Title: Plasma metabolites in spontaneously hypertensive versus Wistar-Kyoto rats, HILIC negative mode

The spontaneously hypertensive rat (SHR) is an inbred strain bred from Wistar-Kyoto (WKY) stock that develops high blood pressure without intervention, and WKY serves as its normotensive control. Plasma from 40-week-old rats of both strains was profiled by widely targeted LC-MS/MS with hydrophilic-interaction chromatography in negative ionization mode.

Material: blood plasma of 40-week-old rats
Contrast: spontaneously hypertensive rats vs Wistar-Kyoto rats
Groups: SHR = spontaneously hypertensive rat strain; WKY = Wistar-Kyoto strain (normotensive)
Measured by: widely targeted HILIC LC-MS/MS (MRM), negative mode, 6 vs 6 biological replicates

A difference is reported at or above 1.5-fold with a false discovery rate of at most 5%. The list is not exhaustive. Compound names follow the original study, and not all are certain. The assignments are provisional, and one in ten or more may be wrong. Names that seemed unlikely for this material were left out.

Of 61 compounds compared, 10 were higher and 6 lower in “SHR” than in “WKY”.

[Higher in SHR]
Inosine: 2.7-fold, 6/6 agree; S-Adenosylhomocysteine: 2.6-fold, 6/6 agree; Phenyllactic acid: 2.6-fold, 6/6 agree; N-Acetylornithine: 2.6-fold, 6/6 agree; 3-Phosphoglyceric acid: 1.7-fold, 6/6 agree; Phosphoethanolamine: 1.6-fold, 6/6 agree; Uridine: 1.6-fold, 6/6 agree; Hydroxyphenyllactic acid: 1.6-fold, 6/6 agree; Pyridoxal: 1.6-fold, 6/6 agree; Glycerol 3-phosphate: 1.6-fold, 6/6 agree.

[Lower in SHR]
Taurohyodeoxycholic acid: 8.3-fold, 6/6 agree; Cholesterol sulfate: 3.2-fold, 6/6 agree; PE 16:0_18:2: 3.2-fold, 6/6 agree; PI 16:0_18:1: 2.4-fold, 6/6 agree; PE 18:0_18:2: 1.7-fold, 6/6 agree; PC 18:0_18:2: 1.6-fold, 6/6 agree.

Taurohyodeoxycholic acid and cholesterol sulfate are lower in SHR, as are several diacyl PE, PC and PI species. Among the compounds that rise are inosine and S-adenosylhomocysteine. Nucleosides such as inosine can also increase if blood stands before plasma is separated, and two separately bred strains may differ in gut microbiota as well as in blood pressure.